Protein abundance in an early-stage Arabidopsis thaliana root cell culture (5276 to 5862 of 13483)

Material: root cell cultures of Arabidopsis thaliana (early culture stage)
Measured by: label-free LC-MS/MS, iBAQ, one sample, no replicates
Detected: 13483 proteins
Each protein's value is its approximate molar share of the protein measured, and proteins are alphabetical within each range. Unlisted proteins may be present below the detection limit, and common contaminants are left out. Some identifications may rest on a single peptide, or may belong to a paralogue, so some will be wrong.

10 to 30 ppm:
Gene	Protein name
4CL2	4-coumarate--CoA ligase 2
AAE17	Probable acyl-activating enzyme 17, peroxisomal
ABCA10	ABC transporter A family member 10
ABCB28	ABC transporter B family member 28
ABCC8	ABC transporter C family member 8
ABCG31	ABC transporter G family member 31
ABCG32	ABC transporter G family member 32
ACA1	Calcium-transporting ATPase 1
ACA4	Calcium-transporting ATPase 4, plasma membrane-type
ACH2	Acyl-CoA hydrolase 2
AGO5	Protein argonaute 5
AGO6	Protein argonaute 6
AHL12	AT-hook motif nuclear-localized protein 12
AHL29	AT-hook motif nuclear-localized protein 29
AIG2A	Protein AIG2 A
ALB4	ALBINO3-like protein 1, chloroplastic
ALKBH1A	DNA N(6)-methyladenine demethylase ALKBH1A
AMC1	Metacaspase-1
ANN3	Annexin D3
AP3M	AP-3 complex subunit mu
AP5M	AP-5 complex subunit mu
APC4	Anaphase-promoting complex subunit 4
APC6	Anaphase-promoting complex subunit 6
APC8	Anaphase-promoting complex subunit 8
APD2	E3 ubiquitin-protein ligase APD2
APG	GDSL esterase/lipase APG
APG3	Peptide chain release factor APG3, chloroplastic
APUM5	Pumilio homolog 5
ARAC4	Rac-like GTP-binding protein ARAC4
ARD4	Acireductone dioxygenase 4
ARF2	Auxin response factor 2
ARI8	Probable E3 ubiquitin-protein ligase ARI8
ARL8C	ADP-ribosylation factor-like protein 8c
ARR1	Two-component response regulator ARR1
ASHH1	Histone-lysine N-methyltransferase ASHH1
ASIL2	Trihelix transcription factor ASIL2
ASK13	SKP1-like protein 13
ASK5	Shaggy-related protein kinase epsilon
ASK7	Shaggy-related protein kinase eta
At1g04200	Dymeclin
At1g05070	At1g05070/T7A14_6
At1g05150	Uncharacterized TPR repeat-containing protein At1g05150
At1g06030	Probable fructokinase-2
At1g06730	At1g06730/F4H5_22
At1g07310	Calcium-dependent lipid-binding (CaLB domain) family protein
At1g08050	T6D22.13
At1g08845	(thale cress) hypothetical protein
At1g09520	(thale cress) hypothetical protein
AT1G10300	
At1g10865	Cytochrome C oxidase assembly factor
At1g11320	GDSL esterase/lipase
At1g11510	Probable transcription factor At1g11510
At1g11800	At1g11800/F25C20_3
At1g12930	Exportin-1/Importin-beta-like domain-containing protein
At1g13810	Restriction endonuclease, type II-like superfamily protein
At1g15540	2-oxoglutarate-dependent dioxygenase-like protein
At1g15870	Mitochondrial glycoprotein family protein
At1g16210	Coiled-coil domain-containing protein
At1g16560	Post-GPI attachment to proteins factor 3
At1g17520	Telomere repeat-binding factor 4
At1g17620	(thale cress) hypothetical protein
At1g18660	(thale cress) hypothetical protein
At1g22660	Polynucleotide adenylyltransferase family protein
At1g27190	Probable inactive receptor kinase At1g27190
At1g27385	Uncharacterized protein At1g27385
At1g27430	GYF domain-containing protein
At1g27595	Symplekin
At1g27752	Ubiquitin system component Cue protein
At1g28500	Putative UPF0725 protein At1g28500
At1g30300	(thale cress) hypothetical protein
At1g32860	Glucan endo-1,3-beta-glucosidase 11
At1g35780	N-lysine methyltransferase
At1g48110	Uncharacterized protein At1g48110
At1g48650	DExH-box ATP-dependent RNA helicase DExH3
At1g48970	Translation initiation factor eIF2B subunit delta
At1g49740	(thale cress) hypothetical protein
At1g49920	MuDR family transposase
At1g51965	Pentatricopeptide repeat-containing protein At1g51965, mitochondrial
At1g55880	cysteine synthase
At1g56140	Probable LRR receptor-like serine/threonine-protein kinase At1g56140
At1g56420	(thale cress) hypothetical protein
At1g59710	Actin cross-linking protein (DUF569)
At1g65280	DNAJ heat shock N-terminal domain-containing protein
At1g67325	RanBP2-type zinc finger protein At1g67325
AT1G70200	
At1g71080	(thale cress) hypothetical protein
At1g71150	(thale cress) hypothetical protein
At1g73460	Uncharacterized protein At1g73460
At1g73490	At1g73490
At1g74160	Uncharacterized protein At1g74160
AT1G74910	
At1g75210	Cytosolic IMP-GMP specific 5-nucleotidase, putative
At1g76200	NADH dehydrogenase [ubiquinone] 1 beta subcomplex subunit 2
At1g77840	Probable eukaryotic translation initiation factor 5-2
At1g80720	At1g80720
At2g03290	Transmembrane emp24 domain-containing protein p24delta8
At2g03480	Probable methyltransferase PMT5
At2g06010	AT2G06010 protein
At2g14860	22 kDa peroxisomal membrane protein
At2g16860	Pre-mRNA-splicing factor SYF2
At2g18910	Hydroxyproline-rich glycoprotein family protein
At2g19340	Uncharacterized protein At2g19340
At2g22600	RNA-binding KH domain-containing protein
At2g23890	Uncharacterized protein At2g23890
At2g24310	TPRXL
At2g25520	Probable sugar phosphate/phosphate translocator At2g25520
At2g25800	(thale cress) hypothetical protein
At2g26680	Expressed protein
At2g26810	Methyltransferase family protein
At2g26920	(thale cress) hypothetical protein
At2g27260	(thale cress) hypothetical protein
At2g27680	At2g27680/F15K20.22
At2g27900	AT2G27900 protein
At2g28130	Uncharacterized protein At2g28130
At2g28310	Trimethylguanosine synthase (DUF707)
At2g28360	SIT4 phosphatase-associated family protein
At2g28540	RNA binding (RRM/RBD/RNP motifs) family protein
At2g29580	Zinc finger CCCH domain-containing protein 25
At2g30720	Uncharacterized protein At2g30720
At2g31240	Putative kinesin light chain
At2g31710	Vacuolar ATPase assembly integral membrane protein VMA21 homolog
At2g32850	non-specific serine/threonine protein kinase
At2g32910	Uncharacterized protein At2g32910
At2g33435	(thale cress) hypothetical protein
At2g35410	Putative chloroplast RNA binding protein
At2g35540	J domain-containing protein
At2g37050	Putative receptor-like protein kinase
At2g37160	Uncharacterized protein At2g37160
At2g37510	RNA-binding (RRM/RBD/RNP motifs) family protein
At2g37540	NAD(P)-binding Rossmann-fold superfamily protein
At2g37660	Uncharacterized protein At2g37660, chloroplastic
At2g38840	Putative guanylate binding protein
At2g39670	Radical SAM superfamily protein
At2g40020	Nucleolar histone methyltransferase-related protein
At2g41040	Uncharacterized methyltransferase At2g41040, chloroplastic
At2g42230	TBCC domain-containing protein 1
At2g43320	(thale cress) hypothetical protein
At2g47850	Zinc finger CCCH domain-containing protein 32
At3g03030	F-box/LRR-repeat protein At3g03030
At3g03320	ASCH domain-containing protein
At3g04020	DUF2470 domain-containing protein
At3g04470	Uncharacterized protein At3g04470
At3g04650	AT3g04650/F7O18_13
At3g04930	Probable transcription factor At3g04930
At3g05280	Protein YIP
At3g05900	Uncharacterized protein
At3g06410	Zinc finger CCCH domain-containing protein 34
At3g07470	DUF538 family protein
At3g07690	Glycerol-3-phosphate dehydrogenase [NAD(+)] At3g07690, cytosolic
At3g08680	Probable inactive receptor kinase At3g08680
At3g09480	Histone H2B.5
At3g09570	Lung seven transmembrane receptor family protein
AT3G09980	
At3g10880	Tropomyosin
At3g11880	AT3g11880/F26K24_17
At3g12180	Protein cornichon homolog 1
AT3G12915	
At3g14090	Exocyst subunit Exo70 family protein
At3g14220	GDSL esterase/lipase At3g14220
At3g15940	Glycosyl transferase family 1 domain-containing protein
At3g16190	Probable inactive nicotinamidase At3g16190
At3g16200	DNA-directed RNA polymerase subunit beta
At3g17330	YTH domain-containing family protein
At3g17340	ARM repeat superfamily protein
At3g17740	At3g17740
At3g17930	DAC
At3g19340	Aminopeptidase (DUF3754)
At3g19630	Radical SAM superfamily protein
At3g21810	Zinc finger CCCH domain-containing protein 40
At3g22430	Uncharacterized protein
At3g23370	RRM domain-containing protein
At3g25840	Protein kinase like protein
At3g26700	non-specific serine/threonine protein kinase
At3g26730	RING/U-box superfamily protein
At3g27220	Kelch repeat-containing protein At3g27220
At3g27700	Zinc finger CCCH domain-containing protein 41
At3g29185	Uncharacterized protein At3g29185
At3g29635	Anthocyanin acyltransferase-like protein
At3g47000	Glycosyl hydrolase family protein
At3g51890	Clathrin light chain 3
At3g52050	Uncharacterized protein At3g52050
At3g52470	(thale cress) hypothetical protein
At3g55350	Protein ALP1-like
At3g55600	At3g55600
At3g56510	RRM domain-containing protein
At3g59040	Pentatricopeptide repeat-containing protein At3g59040
At3g59390	SREBP regulating gene protein
At3g60260	(thale cress) hypothetical protein
At3g61200	Thioesterase domain-containing protein
At3g61690	Uncharacterized protein
At3g62920	(thale cress) hypothetical protein
At3g63260	non-specific serine/threonine protein kinase
At4g01290	Uncharacterized protein At4g01290
At4g01990	Pentatricopeptide repeat-containing protein At4g01990, mitochondrial
At4g02725	At4g02725
At4g02880	ELKS/Rab6-interacting/CAST family protein
At4g04190	Transmembrane protein
At4g04320	Malonyl-CoA decarboxylase family protein
At4g07990	(thale cress) hypothetical protein
At4g08960	Serine/threonine-protein phosphatase 2A activator
At4g09750	NAD(P)-binding Rossmann-fold superfamily protein
At4g10140	(thale cress) hypothetical protein
At4g11175	Translation initiation factor IF-1, chloroplastic
At4g14145	At4g14145
At4g17610	tRNA (guanosine(18)-2'-O)-methyltransferase TARBP1
At4g17760	(thale cress) hypothetical protein
At4g18900	Transducin/WD40 repeat-like superfamily protein
At4g19185	WAT1-related protein At4g19185
At4g20325	Ribonuclease H2 subunit B
At4g20340	Transcription factor TFIIE, alpha subunit
At4g21520	Uncharacterized protein
At4g22000	(thale cress) hypothetical protein
At4g22320	Golgin family A protein
At4g25610	C2H2-type domain-containing protein
At4g25680	PPPDE domain-containing protein
AT4G27010	
At4g28830	Methyltransferase-like protein 5
At4g30310	FGGY carbohydrate kinase domain-containing protein
At4g31490	Coatomer subunit beta-2
At4g31570	Nucleoporin
At4g32050	Neurochondrin family protein
At4g32940	Vacuolar-processing enzyme gamma-isozyme
At4g33110	S-adenosyl-L-methionine-dependent methyltransferases superfamily protein
At4g36390	CDK5RAP1-like protein
At4g36440	G-protein coupled receptor
At4g38040	AT4G38040 protein
At4g38660	Thaumatin-like protein
At5g01090	Concanavalin A-like lectin family protein
At5g01110	Pentatricopeptide repeat-containing protein At5g01110
At5g01470	S-adenosyl-L-methionine-dependent methyltransferases superfamily protein
At5g01960	RING/U-box superfamily protein
At5g03660	Uncharacterized protein
AT5G03880	
At5g03900	Uncharacterized protein At5g03900, chloroplastic
At5g04520	3-oxoacyl-[acyl-carrier-protein] synthase-like protein
At5g07940	Dentin sialophosphoprotein-like protein
At5g08270	C5orf35
At5g08360	At5g08360
At5g08630	Uncharacterized protein At5g08630
At5g08650	Translation factor GUF1 homolog, chloroplastic
At5g09380	(thale cress) hypothetical protein
At5g09570	(thale cress) hypothetical protein
At5g11580	Regulator of chromosome condensation (RCC1) family protein
At5g12260	Uncharacterized protein
At5g12950	Proline-tRNA ligase (DUF1680)
At5g13830	rRNA methyltransferase 2, mitochondrial
At5g14720	Uncharacterized protein At5g14720
AT5G16280	
At5g16400	Thioredoxin F2, chloroplastic
At5g17210	Transmembrane protein
AT5G17930	
At5g18750	J domain-containing protein
At5g18920	CHCH domain-containing protein
At5g20180	Ribosomal protein
At5g20190	Tetratricopeptide repeat (TPR)-like superfamily protein
At5g22840	non-specific serine/threonine protein kinase
At5g24060	Pentatricopeptide repeat (PPR) superfamily protein
At5g24340	3'-5' exonuclease domain-containing protein
At5g25770	Alpha/beta-Hydrolases superfamily protein
At5g27395	Large ribosomal subunit protein mL45
At5g33300	Tesmin/TSO1-like CXC domain-containing protein
At5g35180	ENHANCED DISEASE RESISTANCE protein (DUF1336)
At5g35660	Uncharacterized protein At5g35660
AT5G36800	
At5g38690	Uncharacterized protein At5g38690
At5g39800	(thale cress) hypothetical protein
AT5G40270	
At5g42060	Mediator-associated protein 3
AT5G42090	
At5g44450	Alpha N-terminal protein methyltransferase 1
AT5G46870	
At5g48370	HotDog ACOT-type domain-containing protein
At5g48680	At5g48680
At5g49210	AT5g49210/K21P3_8
At5g49980	Transport inhibitor response 1-like protein
At5g51880	Fe2OG dioxygenase domain-containing protein
At5g53310	(thale cress) hypothetical protein
At5g53420	CCT domain-containing protein
At5g54450	KIB1-4 beta-propeller domain-containing protein
AT5G56020	
At5g56730	Zinc protease PQQL-like
At5g57230	Thioredoxin superfamily protein
At5g60460	Protein transport protein Sec61 subunit beta
At5g61530	Uncharacterized Rho GTPase-activating protein At5g61530
At5g61820	Stress up-regulated Nod 19 protein
AT5G62030	
At5g62550	Microtubule-associated futsch-like protein
At5g63280	(thale cress) hypothetical protein
At5g64500	Probable sphingolipid transporter spinster homolog 2
At5g64650	50S ribosomal protein L17
At5g64790	glucan endo-1,3-beta-D-glucosidase
At5g65180	AT5G65180 protein
At5g65205	AT5g10050/T31P16_40
At5g67610	Transmembrane protein (DUF2215)
ATARLB1	
ATG4A	Cysteine protease ATG4a
ATG4B	Cysteine protease ATG4b
ATG8C	Autophagy-related protein 8c
ATRX	Protein CHROMATIN REMODELING 20
AUG7	AUGMIN subunit 7
AUR1	Serine/threonine-protein kinase Aurora-1
B''ALPHA	Serine/threonine protein phosphatase 2A regulatory subunit B''alpha
BET12	Bet1-like SNARE 1-2
BGLU31	Beta-glucosidase 31
BHLH129	Transcription factor bHLH129
BHLH68	Transcription factor bHLH68
BHLH80	Transcription factor bHLH80
BRIZ2	BRAP2 RING ZnF UBP domain-containing protein 2
BRL1	Serine/threonine-protein kinase BRI1-like 1
BZIP29	bZIP transcription factor 29
CARK1	Receptor-like cytoplasmic kinase 1
CB5LP	Cytochrome B5-like protein
CBL3	Calcineurin B-like protein 3
CBP60B	Calmodulin-binding protein 60 B
CBP60C	Calmodulin-binding protein 60 C
CBSCBSPB1	CBS domain-containing protein CBSCBSPB1
CBSX2	CBS domain-containing protein CBSX2, chloroplastic
CDA1	Cytidine deaminase 1
CDC48B	Cell division control protein 48 homolog B
CDKB1-2	Cyclin-dependent kinase B1-2
CENPC	Centromere protein C
CESA6	Cellulose synthase A catalytic subunit 6 [UDP-forming]
CFM9	CRM-domain containing factor CFM9, mitochondrial
CHIB1	Acidic endochitinase
CHLI2	Magnesium-chelatase subunit ChlI-2, chloroplastic
CHLM	Magnesium protoporphyrin IX methyltransferase, chloroplastic
CIPK12	CBL-interacting serine/threonine-protein kinase 12
CKA1	Casein kinase II subunit alpha-1
CNX3	Cyclic pyranopterin monophosphate synthase, mitochondrial
CPK32	Calcium-dependent protein kinase 32
CPK7	Calcium-dependent protein kinase 7
CPL4	RNA polymerase II C-terminal domain phosphatase-like 4
DBR4	Double-stranded RNA-binding protein 4
DDB2	Protein DAMAGED DNA-BINDING 2
DGAT2	Diacylglycerol O-acyltransferase 2
DGD2	Digalactosyldiacylglycerol synthase 2, chloroplastic
DI19-1	Protein DEHYDRATION-INDUCED 19
DIM	Delta(24)-sterol reductase
DPB3-1	DNA polymerase II subunit B3-1
DTX12	Protein DETOXIFICATION 12
DUF3	DUF724 domain-containing protein 3
E2FA	Transcription factor E2FA
EB1A	Microtubule-associated protein RP/EB family member 1A
ECI1	Enoyl-CoA delta isomerase 1, peroxisomal
ECT11	
EDD1	Glycine--tRNA ligase, chloroplastic/mitochondrial 2
EIN2	Ethylene-insensitive protein 2
ELF5	Protein EARLY FLOWERING 5
EMB2001	GTP-binding protein At2g22870
EMB2756	
EMB2761	Threonine--tRNA ligase, chloroplastic/mitochondrial 2
EML4	Protein EMSY-LIKE 4
ENGASE2	Cytosolic endo-beta-N-acetylglucosaminidase 2
ENY	Zinc finger protein ENHYDROUS
EREL1	PX domain-containing protein EREL1
EXO70B1	Exocyst complex component EXO70B1
EXPA25	Expansin-A25
FBP1	Folate-binding protein 1
FCLY	Farnesylcysteine lyase
FER	Receptor-like protein kinase FERONIA
FFC	Signal recognition particle subunit SRP54, chloroplastic
FGT1	Protein FORGETTER 1
FH14	Formin-like protein 14
FPP6	Filament-like plant protein 6
FTA	Protein farnesyltransferase/geranylgeranyltransferase type-1 subunit alpha
FTSHI1	Probable inactive ATP-dependent zinc metalloprotease FTSHI 1, chloroplastic
FUT12	Putative fucosyltransferase-like protein
GBF1	G-box-binding factor 1
GGH1	Gamma-glutamyl hydrolase 1
GH3.3	Indole-3-acetic acid-amido synthetase GH3.3
GINS2	DNA replication complex GINS protein PSF2
GLE1	mRNA export factor GLE1
GLN1-5	Glutamine synthetase cytosolic isozyme 1-5
GLYR2	Glyoxylate/succinic semialdehyde reductase 2, chloroplastic
GNA1	Glucosamine 6-phosphate N-acetyltransferase
GOS12	Golgi SNAP receptor complex member 1-2
GRIK2	Serine/threonine-protein kinase GRIK2
GRXS14	Monothiol glutaredoxin-S14, chloroplastic
GRXS16	Bifunctional monothiol glutaredoxin-S16, chloroplastic
GSTL2	Glutathione S-transferase L2, chloroplastic
GSTT3	Glutathione S-transferase T3
GUX3	Putative UDP-glucuronate:xylan alpha-glucuronosyltransferase 3
HAKAI	E3 ubiquitin-protein ligase HAKAI homolog
HASPIN	Serine/threonine-protein kinase haspin homolog
HINT4	Bifunctional adenosine 5'-phosphosulfate phosphorylase/adenylylsulfatase HINT4
HMG2	3-hydroxy-3-methylglutaryl-coenzyme A reductase 2
HUB2	E3 ubiquitin-protein ligase BRE1-like 2
ICME	Isoprenylcysteine alpha-carbonyl methylesterase ICME
ICR2	Interactor of constitutive active ROPs 2, chloroplastic
IGMT5	Indole glucosinolate O-methyltransferase 5
IMK3	Probable leucine-rich repeat receptor-like protein kinase IMK3
INDH	Iron-sulfur protein required for NADH dehydrogenase, mitochondrial
IPT9	tRNA dimethylallyltransferase 9
IRK	Probable LRR receptor-like serine/threonine-protein kinase IRK
JAL10	Jacalin-related lectin 10
KIN10B	Kinesin-like protein KIN-10B
KIN5A	Kinesin-like protein KIN-5A
KIN6	Kinesin-like protein KIN-6
KIN7A	Kinesin-like protein KIN-7A
KIN7D	Kinesin-like protein KIN-7D, mitochondrial
KIN7O	Kinesin-like protein KIN-7O
KINUA	Kinesin-like protein KIN-UA
KU70	ATP-dependent DNA helicase 2 subunit KU70
LCB2b	Long chain base biosynthesis protein 2b
LDL1	Lysine-specific histone demethylase 1 homolog 1
LHP1	Chromo domain-containing protein LHP1
LLG1	GPI-anchored protein LLG1
LOH1	Ceramide synthase LOH1
LOT1	Protein LOWER TEMPERATURE 1
LPAT1	1-acyl-sn-glycerol-3-phosphate acyltransferase LPAT1, chloroplastic
LPP1	Lipid phosphate phosphatase 1
LSG1-1	GTPase LSG1-1
LSM3A	Sm-like protein LSM3A
MAF4	
MAPDA	N6-mAMP deaminase
MBD5	Methyl-CpG-binding domain-containing protein 5
MBD6	Methyl-CpG-binding domain-containing protein 6
MBP2C	Protein MICROTUBULE BINDING PROTEIN 2C
MCTP6	Multiple C2 domain and transmembrane region protein 6
MED14	Mediator of RNA polymerase II transcription subunit 14
MED16	Mediator of RNA polymerase II transcription subunit 16
MED26C	Probable mediator of RNA polymerase II transcription subunit 26c
MED6	Mediator of RNA polymerase II transcription subunit 6
MitHPPK/DHPS	Folate synthesis bifunctional protein, mitochondrial
MND1	Meiotic nuclear division protein 1 homolog
MNS3	Mannosyl-oligosaccharide 1,2-alpha-mannosidase MNS3
MPK7	Mitogen-activated protein kinase 7
MSRA3	Peptide methionine sulfoxide reductase A3
MSRA5	Peptide methionine sulfoxide reductase A5
NAC014	NAC domain-containing protein 14
NAC017	NAC domain-containing protein 17
NAKR1	Protein SODIUM POTASSIUM ROOT DEFECTIVE 1
NDA2	Internal alternative NAD(P)H-ubiquinone oxidoreductase A2, mitochondrial
NDB1	External alternative NAD(P)H-ubiquinone oxidoreductase B1, mitochondrial
NDL3	Protein NDL3
NFYA7	Nuclear transcription factor Y subunit A-7
NHD1	Sodium/proton antiporter 1
NRPB4	DNA-directed RNA polymerase II subunit 4
NRPD4	DNA-directed RNA polymerases IV and V subunit 4
NRPE5A	DNA-directed RNA polymerase V subunit 5A
NSP1	Thiohydroximate-O-sulfate sulfur/sulfate-lyase (nitrile-forming) NSP1
NSP4	Thiohydroximate-O-sulfate sulfur/sulfate-lyase (nitrile-forming) NSP4
NTAQ1	Protein N-terminal glutamine amidohydrolase
NUDT14	Nudix hydrolase 14, chloroplastic
NUDT19	Nudix hydrolase 19, chloroplastic
NUP96	Nuclear pore complex protein NUP96
NUP98B	Nuclear pore complex protein NUP98B
OBE2	Protein OBERON 2
OCP3	Protein OVEREXPRESSOR OF CATIONIC PEROXIDASE 3
OFUT15	O-fucosyltransferase 15
OFUT27	O-fucosyltransferase 27
OFUT30	O-fucosyltransferase 30
ORC3	Origin of replication complex subunit 3
OVA4	Tryptophan--tRNA ligase, chloroplastic/mitochondrial
PAP13	Probable plastid-lipid-associated protein 13, chloroplastic
PCO5	Plant cysteine oxidase 5
PDE318	
PDP3	PWWP domain-containing protein 3
PEP4	Elicitor peptide 4
PEPR1	Leucine-rich repeat receptor-like protein kinase PEPR1
PER2	
PES1	Phytyl ester synthase 1, chloroplastic
PEX19-1	Peroxisome biogenesis protein 19-1
PLA1	Phospholipase A I
PLSP1	Chloroplast processing peptidase
PME46	Probable pectinesterase/pectinesterase inhibitor 46
PME51	Probable pectinesterase/pectinesterase inhibitor 51
PNC1	Peroxisomal adenine nucleotide carrier 1
POB1	BTB/POZ domain-containing protein POB1
POLD3	
POLD4	
POSF21	Probable transcription factor PosF21
PPA5	Soluble inorganic pyrophosphatase 5
PRA1A1	PRA1 family protein A1
PRORP2	Proteinaceous RNase P 2
PTAC10	Protein PLASTID TRANSCRIPTIONALLY ACTIVE 10
PTI11	PTI1-like tyrosine-protein kinase 1
PTPMT1	Phosphatidylglycerophosphate phosphatase PTPMT1
PUB13	U-box domain-containing protein 13
PUMPKIN	Uridylate kinase PUMPKIN, chloroplastic
PUX3	Plant UBX domain-containing protein 3
RABA1A	Ras-related protein RABA1a
RABA1F	Ras-related protein RABA1f
RABE1E	Ras-related protein RABE1e
RAD50	DNA repair protein RAD50
RAF24	RAF-like serine/threonine-protein kinase 24
RBL18	Rhomboid-like protein 18
RBSK	Ribokinase
RDR2	RNA-dependent RNA polymerase 2
RECG1	ATP-dependent DNA helicase homolog RECG1, chloroplastic/mitochondrial
RER1B	Protein RER1B
RFK1	Probable LRR receptor-like serine/threonine-protein kinase At1g29720
RGI1	LRR receptor-like serine/threonine-protein kinase RGI1
RGLG1	E3 ubiquitin-protein ligase RGLG1
RGLG4	E3 ubiquitin-protein ligase RGLG4
RH1	DEAD-box ATP-dependent RNA helicase 1
RNL	tRNA ligase 1
RPA1C	Replication protein A 70 kDa DNA-binding subunit C
RPA1D	Replication protein A 70 kDa DNA-binding subunit D
RPL10B	Large ribosomal subunit protein uL16y
RPL13	Large ribosomal subunit protein uL13c
rpoB	DNA-directed RNA polymerase subunit beta
rpoC1	DNA-directed RNA polymerase subunit beta'
RPOT2	DNA-directed RNA polymerase 2, chloroplastic/mitochondrial
RPS31	Small ribosomal subunit protein bTHXc
RS31A	Serine/arginine-rich splicing factor RS31A
SAC8	Phosphoinositide phosphatase SAC8
SAC9	Probable phosphoinositide phosphatase SAC9
SBH1	Sphinganine C4-monooxygenase 1
SCAMP3	Secretory carrier-associated membrane protein 3
SCPL24	Serine carboxypeptidase 24
SCR	Protein SCARECROW
SDH3-1	
SDHAF2	Succinate dehydrogenase assembly factor 2, mitochondrial
SERGT1	Peptidyl serine alpha-galactosyltransferase
SFC1	Mitochondrial succinate-fumarate transporter 1
SIA2	Sialyltransferase-like protein 2
SINE1	Protein SINE1
SKL1	Probable inactive shikimate kinase like 1, chloroplastic
SLT1	
SMC6B	Structural maintenance of chromosomes protein 6B
SMO2-1	Methylsterol monooxygenase 2-1
SNL2	Paired amphipathic helix protein Sin3-like 2
SNL3	Paired amphipathic helix protein Sin3-like 3
SNX2B	Sorting nexin 2B
SPK1	Guanine nucleotide exchange factor SPIKE 1
SQS1	Squalene synthase 1
SRF7	Protein STRUBBELIG-RECEPTOR FAMILY 7
SRK2B	Serine/threonine-protein kinase SRK2B
STP1	Sugar transport protein 1
STP4	Sugar transport protein 4
STR11	Rhodanese-like domain-containing protein 11, chloroplastic
STR17	Rhodanese-like domain-containing protein 17
STR7	Rhodanese-like domain-containing protein 7
SUB	Protein STRUBBELIG
SVR1	Putative ribosomal large subunit pseudouridine synthase SVR1, chloroplastic
SWI3D	SWI/SNF complex subunit SWI3D
SYP43	Syntaxin-43
SYP52	Syntaxin-52
SYP81	Syntaxin-81
TAF12B	Transcription initiation factor TFIID subunit 12b
TAF4B	Transcription initiation factor TFIID subunit 4b
TAF5	Transcription initiation factor TFIID subunit 5
TAF6	Transcription initiation factor TFIID subunit 6
TBL39	Protein trichome birefringence-like 39
TENA_E	Bifunctional TENA-E protein
TFB1-1	General transcription and DNA repair factor IIH subunit TFB1-1
THG1	tRNA(His) guanylyltransferase 1
THIM	Hydroxyethylthiazole kinase
THO1	THO complex subunit 1
TIC100	Protein TIC 100
TIC214	Protein TIC 214
TIC56	Protein TIC 56, chloroplastic
TIM22-2	Chloroplastic import inner membrane translocase subunit TIM22-2
TOC132	Translocase of chloroplast 132, chloroplastic
TOM9-2	Mitochondrial import receptor subunit TOM9-2
TOPP8	Serine/threonine-protein phosphatase PP1 isozyme 8
TOR	Serine/threonine-protein kinase TOR
TPR16	
TPR4	
TPS1	Alpha,alpha-trehalose-phosphate synthase [UDP-forming] 1
TRZ2	tRNase Z TRZ2, chloroplastic
TTN9	
UBC1	Ubiquitin-conjugating enzyme E2 1
UBP2	Ubiquitin carboxyl-terminal hydrolase 2
UEV1A	Ubiquitin-conjugating enzyme E2 variant 1A
UGT89A2	UDP-glycosyltransferase 89A2
UGT92A1	UDP-glycosyltransferase 92A1
UKL3	Uridine kinase-like protein 3
UNG	Uracil-DNA glycosylase, mitochondrial
UPL1	E3 ubiquitin-protein ligase UPL1
UTR6	CMP-sialic acid transporter 3
VAR3	Zinc finger protein VAR3, chloroplastic
VHA-a2	V-type proton ATPase subunit a2
VPS24-1	Vacuolar protein sorting-associated protein 24 homolog 1
VPS33	Vacuolar protein-sorting-associated protein 33 homolog
VPS36	Vacuolar protein sorting-associated protein 36
VPS37-1	Vacuolar protein-sorting-associated protein 37 homolog 1
VPS45	Vacuolar protein sorting-associated protein 45 homolog
VPS52	Vacuolar protein sorting-associated protein 52 A
VPS9A	Vacuolar protein sorting-associated protein 9A
VTE6	Protein VTE6, chloroplastic
WLIM1	LIM domain-containing protein WLIM1
WLIN2A	LIM domain-containing protein WLIM2a
WSD7	Wax ester synthase/diacylglycerol acyltransferase 7
XTH18	Probable xyloglucan endotransglucosylase/hydrolase protein 18
ycf2-A	Protein Ycf2